# Serum lipid-class metabolites in human endurance athletes after maximal cycling exercise versus at rest

Trained male endurance athletes gave venous serum after an overnight fast and again five minutes after a graded cycling test to exhaustion. The serum was profiled by untargeted LC-MS/MS in positive mode, using conditions suited to more hydrophobic compounds such as complex lipids, acylcarnitines and acylcholines. Acylcholines are fatty acids esterified to choline, and their physiological role in blood is not well understood.

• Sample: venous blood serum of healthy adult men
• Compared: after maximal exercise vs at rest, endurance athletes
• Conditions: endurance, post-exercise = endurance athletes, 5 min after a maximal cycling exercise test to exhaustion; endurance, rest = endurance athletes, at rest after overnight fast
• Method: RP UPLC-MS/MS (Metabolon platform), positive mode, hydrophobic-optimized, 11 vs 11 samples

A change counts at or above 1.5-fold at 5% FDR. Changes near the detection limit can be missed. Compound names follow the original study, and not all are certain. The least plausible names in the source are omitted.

Of 192 compounds tested, none was higher and 7 lower in “endurance, post-exercise” than in “endurance, rest”.

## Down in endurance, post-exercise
Linoleoylcholine (tentative): 11-fold, 10/10 agree; Palmitoylcholine: 9-fold, 10/10 agree; Arachidonoylcholine: 7.9-fold, 9/9 agree; Dihomo-linolenoylcholine: 7.8-fold, 5/5 agree; Oleoylcholine: 6.9-fold, 7/7 agree; Stearoylcholine (tentative): 6.7-fold, 6/6 agree; Docosahexaenoylcholine: 5.4-fold, 5/5 agree.

Every change is a fall in an acylcholine, and they fall as a family, covering saturated, monounsaturated and polyunsaturated chains. The same drop appears in untrained men, bodybuilders and sprinters after the test, so it reflects acute exhaustive exercise and not endurance training specifically. Two of the identifications are tentative.